Title: TG 18:1_18:1_18:2

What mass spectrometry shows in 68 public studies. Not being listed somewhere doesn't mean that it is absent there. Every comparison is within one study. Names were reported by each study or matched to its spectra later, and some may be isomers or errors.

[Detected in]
- blood plasma (Homo sapiens)  7 studies
- liver (Mus musculus)  5 studies
- blood serum (Homo sapiens)  4 studies
- heart (Mus musculus)  3 studies
- root (Arabidopsis thaliana)  2 studies
- blood plasma (Mus musculus)  2 studies
- colon contents (Mus musculus)  2 studies
- skin (Anas platyrhynchos)  1 study
- embryo (Anopheles gambiae)  1 study
- whole organism (Aphis gossypii)  1 study
- coelomic fluid (Azumapecten farreri)  1 study
- wing (Bombyx mori)  1 study
- BmN cells (Bombyx mori)  1 study
- liver (Canis lupus familiaris)  1 study
- lung (Canis lupus familiaris)  1 study
- lung (Canis lupus familiaris with Toxocara canis)  1 study
- kidney marrow (Danio rerio)  1 study
- cultured cells (Emiliania huxleyi)  1 study
- cultured cells (Emiliania huxleyi with Emiliania huxleyi virus)  1 study
- blood serum (Gallus gallus)  1 study
- peripheral blood mononuclear cells (Homo sapiens)  1 study
- HCT116 cells (Homo sapiens)  1 study
- iPSC-derived brain organoids (Homo sapiens)  1 study
- HEC-1-B cells (Homo sapiens)  1 study
- breast milk (Homo sapiens)  1 study
- saliva (Homo sapiens)  1 study
- urine (Homo sapiens)  1 study
- lung (Homo sapiens)  1 study
- gingiva (Homo sapiens)  1 study
- HepG2 cells (Homo sapiens)  1 study
- OVCAR-8 cells (Homo sapiens)  1 study
- 786-O cells (Homo sapiens)  1 study
- corpus callosum (Homo sapiens)  1 study
- PANC-1 cells (Homo sapiens)  1 study
- SW1990 cells (Homo sapiens)  1 study
- larva (Lysiphlebia japonica)  1 study
- pupa (Lysiphlebia japonica)  1 study
- colon (Mus musculus)  1 study
- bone marrow-derived osteoclasts (Mus musculus)  1 study
- skin wound (Mus musculus)  1 study
- spleen B cells (Mus musculus)  1 study
- skin (Mus musculus)  1 study
- C2C12 cells (Mus musculus)  1 study
- hepatocytes (Mus musculus)  1 study
- milk (Mus musculus)  1 study
- colon contents (Mus musculus with Toxoplasma gondii)  1 study
- kidney (Mus musculus)  1 study
- eye (Mus musculus)  1 study
- cerebral cortex (Mus musculus)  1 study
- retina (Mus musculus)  1 study
- colon contents (Mus musculus with Trichinella spiralis)  1 study
- hippocampus (Mus musculus)  1 study
- skeletal muscle satellite cells (Ovis aries)  1 study
- backfat (Sus scrofa)  1 study
- liver (Sus scrofa)  1 study
- larva (Tenebrio molitor)  1 study
- larva (Thitarodes xiaojinensis)  1 study
- larva (Thitarodes xiaojinensis with Ophiocordyceps sinensis)  1 study
- berry (Vitis vinifera)  1 study
- leaf (Zea mays)  1 study

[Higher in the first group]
- HSV-1 infection (18 h) vs mock [GM-CSF bone marrow-derived dendritic cells from C57BL/6J mice]: 1.9x (n=5)
- high-MUFA diet vs low-fat diet, both at room temperature [interscapular brown adipose tissue of mice]: 2.8x (n=5)
- high-MUFA diet vs low-fat diet, both under cold exposure with calorie restriction [interscapular brown adipose tissue of mice]: 2.9x (n=5)
- methionine-choline deficient diet vs control diet [liver of mice]: 3.5x (n=6)
- pupae vs 3-day-old larvae [whole bodies of the parasitoid wasp Lysiphlebia japonica dissected from cotton-melon aphids]: 2x (n=6)
- ire1a ire1b double mutant vs wild type, both on tunicamycin [shoots of 14-day-old Arabidopsis thaliana seedlings grown in vitro]: 1.7x (n=6)

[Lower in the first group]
- Darapladib vs no inhibitor, both during 5 days of RANKL-induced osteoclast differentiation [osteoclasts differentiated with RANKL from mouse bone marrow-derived macrophages]: 1.8x (n=5)
- acute Toxoplasma gondii ME49 infection (day 10) vs PBS-gavaged uninfected [colonic contents of female C57BL/6J mice]: 6.3x (n=6)
- maternal AgTL2 knockdown vs dsGFP control, embryos at 22-24 h after laying [embryos laid by blood-fed Anopheles gambiae females]: 2.6x (n=3)
- maternal AgTL2 knockdown vs dsGFP control, embryos at 36-38 h after laying [embryos laid by blood-fed Anopheles gambiae females]: 11x (n=3)
- ECI2 overexpression vs negative control vector [human HCT116 colorectal cancer cells]: 1.5x (n=3)
- bzip60-3 vs wild type, both on 100 ng/ml tunicamycin [roots of 14-day-old Arabidopsis thaliana seedlings grown in vitro]: 1.6x (n=6)
- tunicamycin (100 ng/ml) vs DMSO, wild type [roots of 14-day-old Arabidopsis thaliana seedlings grown in vitro]: 3.7x (n=6)
- tunicamycin (100 ng/ml) vs DMSO, IRE1A-complemented double mutant [roots of 14-day-old Arabidopsis thaliana seedlings grown in vitro]: 3.3x (n=6)
- tunicamycin (100 ng/ml) vs DMSO, ire1a ire1b double mutant [shoots of 14-day-old Arabidopsis thaliana seedlings grown in vitro]: 1.8x (n=6)
- IRE1A-complemented vs ire1a ire1b double mutant, both on tunicamycin [shoots of 14-day-old Arabidopsis thaliana seedlings grown in vitro]: 1.7x (n=6)
- JTC801 (3.5 µM, 12 h) vs untreated [human SW1990 pancreatic cancer cells]: 2.1x (n=6)
- Acaca deficiency vs control, day 8 after LCMV infection [donor T follicular helper cells sorted from spleens of mouse recipients 8 days after LCMV infection]: 2.1x (n=4)